== 3,5-Dihydroxyphenylpropionic acid ==

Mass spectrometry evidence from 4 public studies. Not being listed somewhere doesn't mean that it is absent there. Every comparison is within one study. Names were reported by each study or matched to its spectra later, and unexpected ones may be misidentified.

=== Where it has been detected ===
urine (Homo sapiens) — 2 studies
feces (Homo sapiens) — 1 study
cecal contents (Mus musculus) — 1 study
cecal content (Rattus norvegicus) — 1 study